== Capsaicin ==

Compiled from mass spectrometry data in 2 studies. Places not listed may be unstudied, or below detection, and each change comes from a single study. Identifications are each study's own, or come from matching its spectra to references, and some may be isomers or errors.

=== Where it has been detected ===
pericarp (Capsicum annuum) [1 study]
seed (Capsicum annuum) [1 study]
placenta (Capsicum annuum) [1 study]
feces (Mus musculus) [1 study]

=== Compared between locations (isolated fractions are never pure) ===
calyx vs pericarp [Capsicum annuum]: 9.9x lower (n=3)
placenta vs pericarp [Capsicum annuum]: 7.1x higher (n=3)